Serum metabolites in Sprague-Dawley rats given podophyllotoxin versus untreated controls

Podophyllotoxin is a plant lignan that binds tubulin and blocks mitosis. Its clinical use is limited by kidney toxicity. Rats received 20 mg/kg/day, and their serum was compared with untreated controls using a widely targeted LC-MS/MS panel. The study links the kidney damage to disrupted gut microbiota, a weakened intestinal barrier and inflammation, a route known as the microbiota-gut-kidney axis.

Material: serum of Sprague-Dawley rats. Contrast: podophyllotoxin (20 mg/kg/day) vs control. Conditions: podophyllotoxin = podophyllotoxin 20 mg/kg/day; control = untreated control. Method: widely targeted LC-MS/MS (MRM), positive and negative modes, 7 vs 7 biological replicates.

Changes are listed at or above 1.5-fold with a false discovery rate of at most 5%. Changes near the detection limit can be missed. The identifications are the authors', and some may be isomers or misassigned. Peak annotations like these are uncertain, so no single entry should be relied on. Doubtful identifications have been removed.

Of 307 compounds tested, 47 were higher and 40 lower in “podophyllotoxin” than in “control”.

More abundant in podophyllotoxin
Molecule	Fold change
Deoxycytidine	260×
3-Phosphoglyceric acid	6.9×
7-Ketolithocholic acid	5.5×
6-Ketolithocholic acid	5.1×
Deoxycholic acid	4.8×
UDP-glucuronic acid	4.1×
1-Methylhistidine	4×
12-Ketolithocholic acid	3.8×
Butyric acid	3.7×
Glycine	3.7×
3-Hydroxymyristic acid	3.5×
Glucose 1-phosphate	3.5×
CAR 2:0	3.1×
CAR 18:2	3.1×
Sebacic acid	3.1×
CAR 6:0;OH	2.9×
CAR 10:2	2.9×
Pyruvic acid	2.7×
2,3-Bisphosphoglyceric acid	2.6×
Sulfocholic acid	2.6×
Dihydroxyacetone phosphate	2.6×
SM 34:2;O3	2.5×
N-Acetylneuraminic acid	2.5×
Uric acid	2.5×
Phenyllactic acid	2.4×
Phenylacetylglutamine	2.4×
CAR 16:1	2.3×
CAR 14:2	2.1×
CAR 18:1	2×
13-HODE	2×
GABA	2×
Ribose	2×
Leu-Leu	1.9×
Glycerol 3-phosphate	1.9×
N-(1-Deoxy-1-fructosyl)phenylalanine	1.8×
SM 36:1;O2	1.8×
5-Hydroxytryptophan	1.8×
Leu-Pro	1.8×
CAR 16:0	1.8×
2-Hydroxy-3-methylbutyric acid	1.8×
4-Hydroxyphenyllactic acid	1.7×
Gluconic acid	1.7×
8-Hydroxyguanosine	1.7×
Indoxyl sulfate	1.7×
CAR 10:0	1.6×
Malic acid	1.6×
N-Acetylserine	1.5×

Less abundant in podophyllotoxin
Metabolite	Fold change
Ectoine	24×
Taurocholic acid 3-sulfate	23×
Folic acid	9×
Uridine	7.7×
Pyrraline	7.1×
Urocanic acid	7×
Hippuric acid	5.6×
Tauromuricholic acid	4.8×
Citrulline	4.8×
S-Methylcysteine	4.7×
Imidazoleacetic acid	4.5×
N-Acetyltryptophan	3.9×
Homoarginine	3.5×
Hydroxyproline	3.4×
Tetranor-PGEM	3.2×
4-Guanidinobutanoic acid	3.2×
Progesterone	3.1×
Glucaric acid	3.1×
Orotic acid	3×
N-Monomethylarginine	3×
LPE 20:2	2.9×
LPE 20:3	2.7×
2,3-Dihydroxybenzoic acid	2.5×
Palmitoylethanolamide	2.4×
Salicylic acid	2.4×
LPI 18:2	2.4×
Glyceric acid	2.2×
Epinephrine	2.1×
Deoxycarnitine	2.1×
LPE 18:1	2×
Glycerophosphocholine	1.9×
Saccharopine	1.8×
Pentadecanoic acid	1.8×
Aconitic acid	1.8×
Glucose	1.7×
Proline	1.7×
Carnitine	1.6×
CAR 4:0	1.6×
7-Methylguanosine	1.6×
FA 22:4	1.5×

Several secondary and keto bile acids are higher after treatment, including deoxycholic acid and 6- and 7-ketolithocholic acid. So are the microbially derived uremic solutes indoxyl sulfate and phenylacetylglutamine. Hippuric acid, ectoine and citrulline, a marker of enterocyte mass, are lower. Glycolytic intermediates such as 3-phosphoglyceric acid, dihydroxyacetone phosphate and 2,3-bisphosphoglyceric acid are abundant in red cells and can rise in serum through hemolysis or delayed processing, so their increases should be read with caution.